Title: Phospholipids detected in negative mode in human blood plasma from people without a tumour

Lipids were extracted with methanol and methyl tert-butyl ether from EDTA plasma of healthy adults recruited as no-tumour controls for a kidney cancer study. They were separated by C18 reverse-phase chromatography and detected as deprotonated ions. This mode favours ethanolamine and inositol phospholipids, their lyso forms, gangliosides and free fatty acids; choline lipids and triglycerides are not covered here.

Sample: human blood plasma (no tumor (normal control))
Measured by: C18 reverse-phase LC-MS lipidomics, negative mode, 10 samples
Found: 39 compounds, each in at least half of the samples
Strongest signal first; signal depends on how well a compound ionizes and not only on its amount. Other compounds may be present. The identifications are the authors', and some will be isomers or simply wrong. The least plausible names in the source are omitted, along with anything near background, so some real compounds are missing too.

PE P-18:0_20:4; PE P-16:0_20:4; PE P-18:1_20:4; PE P-16:0_22:6; PE P-18:0_22:6; PE 18:0_20:4; PI 16:0_20:4; PE 18:0_18:2; PI 18:0_20:3; PE P-18:0_22:5; PI 16:0_18:1; PE 16:0_22:6; PE 18:0_22:6; LPE 18:0; PE 16:0_20:4; PE 16:0_18:2; PI 18:1_20:4; PE P-18:0_18:1; LPE 18:2; LPE 20:4; LPE 16:0; PI 18:1_18:2; LPE 22:6; PE 18:1_18:2.
PE 18:1_20:4; PE 18:0_18:1; PE 16:0_18:1; LPE 18:1; PE 16:0_22:5; PE 18:0_20:3; GM3 34:1;O2; PE 18:0_22:5; PE 18:0_22:4; FA 22:6; LPI 18:0; GM3 d36:1; LPI 20:4; FA 20:4; LPI 18:2.

Plasmalogen phosphatidylethanolamines carrying arachidonic (20:4) or docosahexaenoic (22:6) acid are among the strongest signals, along with PE 18:0_20:4 and several phosphatidylinositols. Lysophosphatidylethanolamines, the ganglioside GM3 and free 20:4 and 22:6 fatty acids are detected at lower intensity.